**Metabolites detected in fasting serum of adults without diabetic kidney disease (negative-mode LC-MS)**

Fasting morning serum was taken from adult participants without diabetic kidney disease. They were recruited in a study of patients with type 2 diabetes, and it is not specified whether these controls are healthy people or diabetics with normal kidney function. The serum was profiled by untargeted reverse-phase LC-MS in negative ion mode, which detects free fatty acids, acidic phospholipids, organic acids and sulfated compounds well.

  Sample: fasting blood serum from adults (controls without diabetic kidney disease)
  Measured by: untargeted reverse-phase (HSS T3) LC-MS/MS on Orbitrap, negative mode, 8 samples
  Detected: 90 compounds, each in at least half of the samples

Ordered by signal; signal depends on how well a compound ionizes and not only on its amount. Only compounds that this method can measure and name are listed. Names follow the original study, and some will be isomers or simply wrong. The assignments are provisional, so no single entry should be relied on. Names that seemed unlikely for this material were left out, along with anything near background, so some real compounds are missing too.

1. FA 18:2
2. PC 34:2
3. Arachidonic acid
4. PE 16:0_18:2
5. PE P-18:0/20:4
6. Uric acid
7. Docosahexaenoic acid
8. Cholesterol sulfate
9. Threonic acid
10. Pyroglutamic acid
11. Linolenic acid
12. Citric acid
13. Gluconic acid
14. Dehydroepiandrosterone sulfate
15. LPE 18:2
16. PI 16:0_18:2
17. p-Cresol sulfate
18. Androsterone sulfate
19. Taurine
20. PI 18:0_20:4
21. Glutamine
22. PE 18:0_22:5
23. Glyceric acid
24. LPI 18:0
25. PE 18:0_20:4
26. LPE 20:4
27. Azelaic acid
28. 3-Hydroxybutyric acid
29. Ketoleucine
30. Malic acid
31. LPI 20:4
32. CMPF
33. 13-HODE
34. 3-Methyl-2-oxovaleric acid
35. Suberic acid
36. Phenol sulfate
37. Ascorbic acid
38. 9,10-EpOME
39. 2-Hydroxy-3-methylbutyric acid
40. PE P-18:1_20:4
41. Chenodeoxycholic acid
42. Dodecanedioic acid
43. LPI 18:1
44. LPE 16:0
45. Sebacic acid
46. Tetradecanedioic acid
47. Succinic acid
48. Uracil
49. Bilirubin
50. Lysine
51. Indolelactic acid
52. Octadecanedioic acid
53. 2-Hydroxyisocaproic acid
54. Pseudouridine
55. 2-Oxoglutaric acid
56. 12,13-DiHOME
57. 3-Hydroxydodecanoic acid
58. Pregnenolone sulfate
59. 9,12,13-TriHOME
60. Isocitric acid
61. Glucuronic acid
62. Pimelic acid
63. Phenylacetic acid
64. Methylmalonic acid
65. PI 18:0_18:2
66. Inosine
67. LPI 16:0
68. Imidazolelactic acid
69. N-Acetylalanine
70. Etiocholanolone glucuronide
71. Phenyllactic acid
72. Urocanic acid
73. 4-Acetamidobutanoic acid
74. Tauroursodeoxycholic acid
75. 1-Methyluric acid
76. 17-Hydroxypregnenolone sulfate
77. Pantothenic acid
78. Caffeic acid
79. 2-Hydroxy-3-methylpentanoic acid
80. Enterolactone
81. 4-Pyridoxic acid
82. 3-(3-Hydroxyphenyl)propionic acid sulfate
83. 4-Hydroxyhippuric acid
84. 3-Hydroxyoctanoic acid
85. Homovanillic acid sulfate
86. C-Glycosyltryptophan
87. Pro-Phe
88. Caprylic acid
89. 1,5-Anhydroglucitol
90. p-Cresol glucuronide

The strongest signals come from free polyunsaturated fatty acids (linoleic, arachidonic and docosahexaenoic acids) and from phosphatidylcholine and phosphatidylethanolamine species. Uric acid is prominent. Several sulfated steroids also appear, including dehydroepiandrosterone sulfate, androsterone sulfate, pregnenolone sulfate and cholesterol sulfate.